== 1-Butanol ==

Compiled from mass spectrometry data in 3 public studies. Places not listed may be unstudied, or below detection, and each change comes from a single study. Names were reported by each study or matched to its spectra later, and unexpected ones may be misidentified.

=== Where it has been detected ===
- feces (Homo sapiens) — 1 study
- wine (Vitis vinifera with Saccharomyces cerevisiae with Torulaspora delbrueckii with Lachancea thermotolerans with Pichia kluyveri with Metschnikowia pulcherrima with Starmerella bacillaris with Kazachstania aerobia) — 1 study

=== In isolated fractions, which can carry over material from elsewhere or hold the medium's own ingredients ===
- cultured cells, headspace volatiles (Klebsiella pneumoniae) — 1 study